Metabolites detected in the soluble fraction of feces from mock- and Salmonella Typhimurium-infected 129/SvJ mice

Fecal pellets were collected from cages of female 129/SvJ mice given either saline or an oral dose of Salmonella enterica serovar Typhimurium without antibiotic pre-treatment. Sampling ran from the day before infection to four weeks after. The pellets were suspended in buffer and sieved, and the clarified supernatant after high-speed centrifugation was extracted for water-soluble metabolites. These were derivatized and identified by gas chromatography-mass spectrometry against spectral libraries. Samples from all groups and time points are pooled here into a single list of names.

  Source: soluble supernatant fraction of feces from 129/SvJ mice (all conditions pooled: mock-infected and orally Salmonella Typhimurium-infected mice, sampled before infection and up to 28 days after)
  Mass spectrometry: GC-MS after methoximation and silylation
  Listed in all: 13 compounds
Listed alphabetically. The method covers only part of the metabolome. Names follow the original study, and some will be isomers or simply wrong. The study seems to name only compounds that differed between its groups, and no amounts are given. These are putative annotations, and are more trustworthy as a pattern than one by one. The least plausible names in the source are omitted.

Galactinol; Gluconolactone; Glutamic acid; Histidine; Homoserine; Hypoxanthine; Inositol; Lactose; Melibiose; Methionine sulfoxide; Raffinose.
Shikimic acid; Urea.

Several of the names are galactose-containing sugars found in plants, namely raffinose, melibiose and galactinol, as well as shikimic acid. They most likely come from the plant-based chow, as material that gut bacteria had not yet fermented. The list gives identities only, without amounts or any ranking.